# Metabolites in culture medium of primary human hepatocytes under DMSO solvent control (positive ion mode)

Primary human hepatocytes from a single donor, whose liver had a hepatocellular adenoma, were cultured for 24 h in medium with 0.1% DMSO. This was the solvent control in a study of the pesticide tebufenpyrad, an inhibitor of mitochondrial complex I. The conditioned medium was analysed by untargeted LC-MS in positive ion mode.

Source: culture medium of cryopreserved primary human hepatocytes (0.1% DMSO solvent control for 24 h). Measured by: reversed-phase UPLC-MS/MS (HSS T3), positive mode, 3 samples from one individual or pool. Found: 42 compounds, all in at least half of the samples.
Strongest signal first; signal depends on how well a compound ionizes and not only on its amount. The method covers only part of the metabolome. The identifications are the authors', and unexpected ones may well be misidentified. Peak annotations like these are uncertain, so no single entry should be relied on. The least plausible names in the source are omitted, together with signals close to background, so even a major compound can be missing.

  Penicillin G
  Phenol red
  Leucine
  Phenylalanine
  4-Acetamidobutanoic acid
  Proline
  N1-Acetylspermidine
  Pipecolic acid
  Phenylacetylglycine
  Riboflavin
  Glutamic acid
  Valine
  Serine
  Threonine
  Lysine
  Methionine
  1-Methylnicotinamide
  Arginine
  Pyroglutamic acid
  Citrulline
  Kynurenine
  CAR 2:0
  Taurine
  Histidine
  Carnitine
  Creatinine
  Leu-Leu
  N-Acetylphenylalanine
  Phe-Leu
  Val-Val
  Aspartic acid
  Ornithine
  Asp-Leu
  Val-Pro
  GABA
  Cyclo(His-Pro)
  Pyroglutamylvaline
  Pyridoxine
  Phe-Val
  Thr-Pro
  Tyr-Leu
  Phe-Gly

Penicillin G and phenol red from the culture medium account for most of the signal, followed by medium amino acids. Several dipeptides, acetylcarnitine, citrulline and N1-acetylspermidine are also detected and are likely released by the cells.